== Polar metabolites and fatty acids in Streptococcus pyogenes SP444 (M4) cells in RPMI 1640 ==

SP444 is an emm type M4 blood isolate of Streptococcus pyogenes. Cells grown overnight in brain heart infusion were transferred to RPMI 1640 for a short incubation. They were then washed in cold saline and extracted, and their derivatized metabolites were measured by targeted GC-MS/MS.

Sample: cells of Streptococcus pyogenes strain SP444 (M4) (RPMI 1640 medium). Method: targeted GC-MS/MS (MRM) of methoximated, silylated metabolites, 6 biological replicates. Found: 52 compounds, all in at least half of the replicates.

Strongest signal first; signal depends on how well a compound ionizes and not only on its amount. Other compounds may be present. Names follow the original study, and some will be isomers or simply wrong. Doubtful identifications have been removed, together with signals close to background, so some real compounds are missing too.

rank	name	seen_in
1	Aspartic acid	6/6
2	Glutamic acid	6/6
3	Ornithine	6/6
4	Threonine	6/6
5	Glycine	6/6
6	Glycerol 3-phosphate	6/6
7	Nicotinamide	6/6
8	3-Phosphoglyceric acid	6/6
9	Carbamoylaspartic acid	6/6
10	Asparagine	6/6
11	Palmitic acid	6/6
12	Proline	6/6
13	Adenine	6/6
14	Stearic acid	6/6
15	Dihydroxyacetone phosphate	6/6
16	Lactic acid	6/6
17	Uracil	6/6
18	Fumaric acid	6/6
19	Glycerol	6/6
20	Fructose	6/6
21	Phenylalanine	6/6
22	Adenosine	6/6
23	Uridine	6/6
24	Valine	6/6
25	Alanine	6/6
26	Leucine	6/6
27	Pantothenic acid	6/6
28	Phosphoenolpyruvic acid	6/6
29	Tyrosine	6/6
30	Ribose	6/6
31	Thymine	6/6
32	2-Phosphoglyceric acid	6/6
33	Oleic acid	6/6
34	Isoleucine	6/6
35	Myristic acid	6/6
36	Lysine	6/6
37	Pyruvic acid	6/6
38	Succinic acid	6/6
39	Methionine	6/6
40	Lauric acid	6/6
41	Ribose 5-phosphate	6/6
42	Palmitoleic acid	6/6
43	Nicotinic acid	5/6
44	Glucose	6/6
45	Citric acid	6/6
46	Serine	6/6
47	2-Oxoglutaric acid	6/6
48	Galactose	5/6
49	Cysteine	6/6
50	Mannose 6-phosphate	6/6
51	Ribulose 5-phosphate	6/6
52	Malic acid	6/6

Aspartic acid, glutamic acid, ornithine and threonine are the strongest signals. Carbamoylaspartic acid, an early intermediate of pyrimidine synthesis, also ranks fairly high in this strain.